## Small molecules in first-trimester maternal blood serum (human), positive ion mode

This serum comes from women in the first trimester of pregnancy who chose termination. Most had mild or asymptomatic SARS-CoV-2 infection and the rest were uninfected controls, and both groups are combined here. Methanol extracts were run on reverse-phase liquid chromatography with tandem mass spectrometry in positive ion mode, which suits amino acids, acylcarnitines, choline lipids and steroids.

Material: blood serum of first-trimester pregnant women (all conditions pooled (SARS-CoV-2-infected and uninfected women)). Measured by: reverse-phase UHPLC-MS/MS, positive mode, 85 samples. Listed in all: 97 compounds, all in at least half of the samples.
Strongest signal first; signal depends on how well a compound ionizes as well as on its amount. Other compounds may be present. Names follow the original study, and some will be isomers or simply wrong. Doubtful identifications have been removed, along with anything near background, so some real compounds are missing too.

PC 18:0_20:4
Phenylalanine
Leucine
Carnitine
Tryptophan
Valine
Betaine
Proline
4-Hydroxyproline
Choline
Creatine
Creatinine
Stachydrine
CAR 2:0
Glutamine
N-Acetylglutamine
Pipecolic acid
PC P-16:0/22:4
LPC 22:6
LPC O-16:0
PC P-16:0
LPE 18:2
LPE 20:4
Lysine
PC P-16:0/20:2
Histidine
Arginine
Methionine
Glycerophosphocholine
Retinol
CAR 10:1
LPC 15:0
CAR 18:1
CAR 18:2
CAR 10:0
Glutamic acid
Threonine
1,5-Anhydroglucitol
LPC 20:2
Deoxycarnitine
CAR 8:0
CAR 16:0
CAR 4:0
CAR 3:0
Pro-Ile
N1-Methyl-2-pyridone-5-carboxamide
CAR 14:1
CAR 12:1
Cortisol
CAR 14:2
Citrulline
Indole-3-propionic acid
SDMA
Indole-3-acetic acid
Biliverdin
Kynurenine
Hippuric acid
Isovalerylcarnitine
LPC 22:5
CAR 12:0
gamma-Glu-Gln
CAR 18:0
CAR 6:0
Sphingosine
3-Methylhistidine
LPC 20:0
Progesterone
LPC 22:4
Homoarginine
Serine
Asparagine
CAR 16:1
gamma-Glu-Leu
CAR 14:0
Cortisone
Pro-Hyp
Glycochenodeoxycholic acid
LPE 20:3
Cystine
N6,N6,N6-Trimethyllysine
Guanidoacetic acid
Adenosine
gamma-Glu-Phe
Leu-Ala
CAR 4:0;OH
Allantoin
gamma-Glu-Tyr
gamma-Glu-Ala
CAR 5:1
Leu-Val
Phe-Trp
1-Methyladenosine
CAR DC6:0
Leu-Phe
Glutarylcarnitine
Taurodeoxycholic acid
gamma-Glu-Trp

A phosphatidylcholine carrying arachidonate leads the list, followed by essential and other amino acids, free carnitine, betaine and choline. A long series of acylcarnitines of differing chain length is detected, as are lysophosphatidylcholines and plasmalogen species. Progesterone and cortisol also appear, consistent with maternal serum.